## Head metabolites of fumin short-sleeping mutant versus iso31 control Drosophila melanogaster

Heads from mixed-sex adult fruit flies, about one to two weeks old, were collected at mid-day and profiled by untargeted liquid chromatography–mass spectrometry. Each sample is a pool of a few hundred heads. fumin flies carry a mutation in the dopamine transporter, so dopamine lingers at synapses, and they sleep much less than normal throughout life. The mutation was backcrossed into the iso31 strain, which serves as the control.

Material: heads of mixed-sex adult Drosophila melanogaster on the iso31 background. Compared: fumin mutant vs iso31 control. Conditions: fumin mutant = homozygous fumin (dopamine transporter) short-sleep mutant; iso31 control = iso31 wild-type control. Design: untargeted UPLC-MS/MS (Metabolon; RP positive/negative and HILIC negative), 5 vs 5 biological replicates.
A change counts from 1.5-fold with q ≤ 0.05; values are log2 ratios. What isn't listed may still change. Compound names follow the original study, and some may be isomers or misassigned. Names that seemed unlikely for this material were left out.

Of 383 compounds compared, 12 were higher and 15 lower in “fumin mutant” than in “iso31 control”.

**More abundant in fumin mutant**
- CAR 16:1 (tentative) | +2.9
- AMP | +1.8
- IMP | +1.8
- CAR 18:2 (tentative) | +1.7
- CAR 18:1 | +1.5
- CAR 16:0 | +1.3
- GMP | +1.3
- CAR 2:0 | +1.1
- N-Acetylisoputreanine (tentative) | +1.0
- N-Acetylarginine | +0.9
- CAR 17:0 (tentative) | +0.9
- Deoxycarnitine | +0.6

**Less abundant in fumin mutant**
- Xanthine | -5.9
- Hypoxanthine | -4.0
- Nicotinamide riboside | -2.8
- Xanthosine | -1.8
- Sarcosine | -1.7
- Cytidine | -1.4
- Guanosine | -1.3
- Adenine | -1.1
- 4-Pyridoxic acid | -0.9
- Inosine | -0.9
- Kynurenic acid | -0.8
- Phosphoenolpyruvic acid | -0.7
- Argininosuccinic acid | -0.7
- Uridine | -0.7
- Maltotetraose | -0.6

Several acylcarnitines (acetyl, C16:0, C16:1, C18:1, C18:2) are higher in fumin heads, which fits a change in mitochondrial fatty-acid handling. Purine nucleotides (AMP, IMP, GMP) rise, while the downstream nucleosides and bases (inosine, guanosine, xanthosine, hypoxanthine and xanthine) fall, xanthine most strongly. The heads include eyes and come from mixed sexes, and some genetic background from the original mutant strain may remain despite backcrossing.